Metabolites in cauda epididymal spermatozoa of Tex44 knockout versus wild-type mice (positive-mode HILIC LC-MS)

Spermatozoa were collected from the cauda epididymis of 8-week-old male mice lacking Tex44 and of wild-type males, by letting them swim out into HTF medium supplemented with fetal bovine serum, and small molecules were profiled by untargeted LC-MS. TEX44 is a testis-expressed protein that binds carnitine palmitoyltransferase 1B (CPT1B) in the sperm mitochondrial sheath. CPT1B converts long-chain acyl-CoAs into acylcarnitines, the step that lets fatty acids enter mitochondria for β-oxidation. Mice lacking TEX44 have defective mitochondrial sheaths and poorly motile sperm.

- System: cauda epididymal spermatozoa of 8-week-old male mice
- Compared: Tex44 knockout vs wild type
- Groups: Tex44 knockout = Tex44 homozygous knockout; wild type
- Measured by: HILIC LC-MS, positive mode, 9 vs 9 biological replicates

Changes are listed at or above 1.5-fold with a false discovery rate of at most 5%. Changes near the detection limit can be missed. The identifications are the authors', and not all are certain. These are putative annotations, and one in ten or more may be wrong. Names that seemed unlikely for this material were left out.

Of 67 compounds compared, 3 were higher and 1 lower in “Tex44 knockout” than in “wild type”.

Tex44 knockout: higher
compound,factor,replicates_agreeing
CAR 12:0,4.7-fold,9/9
CAR 14:0,3.3-fold,9/9
CAR 16:0,2.3-fold,9/9

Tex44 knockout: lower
compound,factor,replicates_agreeing
NAD+,2.5-fold,9/9

Medium- to long-chain acylcarnitines (C12:0, C14:0 and C16:0) are higher in knockout sperm, and the rise is smaller as the chain gets longer. NAD+ is lower in the knockout. Because the sperm swam out into medium containing serum, some of the small molecules measured may come from the medium rather than from the cells.